# Fecal metabolites of low-reproductive-potential sows at farrowing (positive-mode LC-MS)

Fresh feces were collected on the day of farrowing from sows classed as having low reproductive potential and profiled by untargeted reversed-phase LC-MS in positive ion mode. Positive mode favours basic and polar compounds such as amino acids, amines, dipeptides, acylcarnitines and lysophospholipids. The study's wider interest was in thiamine (vitamin B1) and gut bacteria that can make it.

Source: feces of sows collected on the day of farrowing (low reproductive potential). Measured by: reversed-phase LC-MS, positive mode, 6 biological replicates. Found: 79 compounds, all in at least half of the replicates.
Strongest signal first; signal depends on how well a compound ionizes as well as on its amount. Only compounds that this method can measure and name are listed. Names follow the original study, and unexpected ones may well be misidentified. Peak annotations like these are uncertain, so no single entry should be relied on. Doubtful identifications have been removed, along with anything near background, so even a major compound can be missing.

| Rank | Name |
| --- | --- |
| 1 | LPC 16:0 |
| 2 | Isoleucine |
| 3 | LPC 18:0 |
| 4 | Phenylalanine |
| 5 | LPC 18:1 |
| 6 | LPC 18:2 |
| 7 | Cyclo(Leu-Pro) |
| 8 | Sphinganine |
| 9 | LPE 16:0 |
| 10 | Choline |
| 11 | Tyramine |
| 12 | Tyr-Leu |
| 13 | Hypoxanthine |
| 14 | Sphingosine |
| 15 | Tyrosine |
| 16 | Adenine |
| 17 | Proline |
| 18 | 12,13-DiHOME |
| 19 | Pyridoxamine |
| 20 | Oleamide |
| 21 | Tryptophan |
| 22 | Leu-Pro |
| 23 | Tryptamine |
| 24 | LPE 18:1 |
| 25 | Methionine |
| 26 | Palmitamide |
| 27 | Guanine |
| 28 | Methylimidazoleacetic acid |
| 29 | Alanine |
| 30 | LPC 16:1 |
| 31 | Pyridoxine |
| 32 | Pantothenic acid |
| 33 | LPE 18:2 |
| 34 | LPC 14:0 |
| 35 | CAR 16:0 |
| 36 | Linoleic acid |
| 37 | Trimethylamine N-oxide |
| 38 | Val-Tyr |
| 39 | Val-Phe |
| 40 | Phe-Pro |
| 41 | Val-Ile |
| 42 | Ile-Phe |
| 43 | 7-Ketolithocholic acid |
| 44 | Pro-Hyp |
| 45 | Phenethylamine |
| 46 | Pro-Pro |
| 47 | Tyr-Pro |
| 48 | Thr-Phe |
| 49 | Pipecolic acid |
| 50 | Pro-Val |
| 51 | Glutamic acid |
| 52 | Ile-Leu |
| 53 | N2-Acetyllysine |
| 54 | 4-Methyl-5-thiazoleethanol |
| 55 | Creatinine |
| 56 | Phe-Gly |
| 57 | CAR 16:1 |
| 58 | Ile-Pro |
| 59 | Lys-Gly |
| 60 | Palmitic acid |
| 61 | Val-Val |
| 62 | N-Acetylputrescine |
| 63 | 5-Acetamidovaleric acid |
| 64 | CAR 5:0 |
| 65 | Threonine |
| 66 | Gly-Phe |
| 67 | Carnitine |
| 68 | Asn-Pro |
| 69 | Urocanic acid |
| 70 | LPE 16:1 |
| 71 | Ala-Pro |
| 72 | N6-Acetyllysine |
| 73 | Riboflavin |
| 74 | Daidzein |
| 75 | 4-Pyridoxic acid |
| 76 | Xanthine |
| 77 | 5-Hydroxyindoleacetic acid |
| 78 | Citrulline |
| 79 | CAR 4:0 |

Lysophosphatidylcholines, led by LPC 16:0, rank high alongside free amino acids and many short peptides such as Tyr-Leu, Leu-Pro and the cyclic dipeptide cyclo(Leu-Pro), consistent with protein breakdown in the gut. Tyramine, tryptamine and phenethylamine are amines that bacteria form by decarboxylating aromatic amino acids. 4-Methyl-5-thiazoleethanol is the thiazole building block of thiamine, and daidzein is a soy isoflavone from the diet.